Meadow buttercup (Ranunculus acris) leaf and fine-root metabolites in field plots

Meadow buttercup (Ranunculus acris) is a grassland herb whose tissues contain ranunculin, which breaks down to the irritant protoanemonin when damaged. Leaves and fine roots were sampled at peak biomass across plots of the Jena Experiment that differ in sown plant species richness, and the plots are pooled. Extracts were analysed by untargeted reversed-phase LC-MS in positive mode, and names are putative spectral annotations.

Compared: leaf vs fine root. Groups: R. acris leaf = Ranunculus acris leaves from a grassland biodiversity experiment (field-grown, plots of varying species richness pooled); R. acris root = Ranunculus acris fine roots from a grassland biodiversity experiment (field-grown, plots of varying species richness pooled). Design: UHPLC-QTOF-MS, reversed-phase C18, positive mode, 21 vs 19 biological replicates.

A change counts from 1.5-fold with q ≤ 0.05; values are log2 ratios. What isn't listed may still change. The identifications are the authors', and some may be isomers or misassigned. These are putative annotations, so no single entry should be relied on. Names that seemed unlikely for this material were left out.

Of 51 compounds tested, 8 were higher and 3 lower in “R. acris leaf” than in “R. acris root”.

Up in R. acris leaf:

| name | log2 ratio | replicates agreeing | q |
| --- | --- | --- | --- |
| Chrysoeriol | +6.1 | 20/21 | 8e-05 |
| Vanillic acid | +2.6 | 21/21 | 7e-11 |
| Roseoside | +1.9 | 20/21 | 8e-05 |
| LPE 18:3 | +1.8 | 21/21 | 6e-13 |
| Gallic acid | +1.8 | 21/21 | 3e-09 |
| LPE 16:0 | +1.1 | 21/21 | 0.0001 |
| gamma-Glu-Val | +0.9 | 18/19 | 0.01 |
| LPC 16:0 | +0.9 | 21/21 | 4e-06 |

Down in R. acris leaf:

| metabolite | log2 ratio | replicates agreeing | q |
| --- | --- | --- | --- |
| Pantothenic acid | -2.1 | 21/21 | 5e-11 |
| MGMG 18:2 | -1.2 | 6/6 | 8e-05 |
| Glutamine | -0.9 | 17/21 | 0.004 |

Leaves are much richer in chrysoeriol and contain more vanillic acid, roseoside and the linolenic-acid lipid LPE 18:3. Fine roots contain more pantothenic acid, MGMG 18:2 and glutamine.